**Effect of antibiotic treatment on colonic content metabolites in EPA-fed mice**

Mice fed eicosapentaenoic acid (EPA), an omega-3 fatty acid, were given a combined antibiotic regimen to deplete the gut microbiota and were compared with mice fed EPA alone. Colonic contents were profiled by untargeted LC-MS to see which luminal metabolites depend on resident bacteria.

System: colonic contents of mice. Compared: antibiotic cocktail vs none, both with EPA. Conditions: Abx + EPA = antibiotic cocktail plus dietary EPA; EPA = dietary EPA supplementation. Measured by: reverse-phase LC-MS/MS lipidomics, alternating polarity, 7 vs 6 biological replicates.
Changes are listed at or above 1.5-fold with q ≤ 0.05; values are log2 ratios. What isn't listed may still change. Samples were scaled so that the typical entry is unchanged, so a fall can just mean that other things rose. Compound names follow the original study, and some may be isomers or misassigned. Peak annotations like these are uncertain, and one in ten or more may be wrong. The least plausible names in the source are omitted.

Of 39 compounds tested, 2 were higher and 13 lower in “Abx + EPA” than in “EPA”.

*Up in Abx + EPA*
compound	log2 fold change	same direction in
Daidzein	+4.1	7/7
Genistein	+2.5	7/7

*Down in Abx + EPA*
metabolite	log2 fold change	same direction in
Deoxycholic acid	-8.1	7/7
Adrenic acid	-5.5	7/7
beta-Muricholic acid	-3.4	5/7
Deoxyadenosine	-2.9	7/7
Adenine	-2.7	7/7
Adenosine	-2.5	7/7
Hypoxanthine	-2.2	7/7
Thymine	-2.0	7/7
Uracil	-1.8	7/7
Stearoyl ethanolamide	-1.1	7/7
Indole-3-carboxaldehyde	-1.1	7/7
Palmitoylethanolamide	-0.9	7/7
4-Pyridoxic acid	-0.7	7/7

Deoxycholic acid, a bacterially produced secondary bile acid, drops by more than 200-fold, and beta-muricholic acid also falls. The soy isoflavones daidzein and genistein rise, consistent with reduced bacterial metabolism of dietary isoflavones. Nucleobases and nucleosides such as adenine, deoxyadenosine and hypoxanthine decline.